**N-Succinylglutamic acid**

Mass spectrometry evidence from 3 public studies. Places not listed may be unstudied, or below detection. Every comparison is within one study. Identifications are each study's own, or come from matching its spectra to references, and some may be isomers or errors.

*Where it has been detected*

- cultured cells (Escherichia coli): 2 studies
- cultured cells (Klebsiella pneumoniae): 1 study

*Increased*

- fumarate vs glucose as carbon source — Escherichia coli K-12 cells grown in shake flasks — 3.2-fold (n=3)
- glucosamine vs glucose as carbon source — Escherichia coli K-12 cells grown in shake flasks — 1.7-fold (n=3)
- glycerol vs glucose as carbon source — Escherichia coli K-12 cells grown in shake flasks — 1.5-fold (n=3)
- succinate vs glucose as carbon source — Escherichia coli K-12 cells grown in shake flasks — 11-fold (n=3); this study has 2 more such comparisons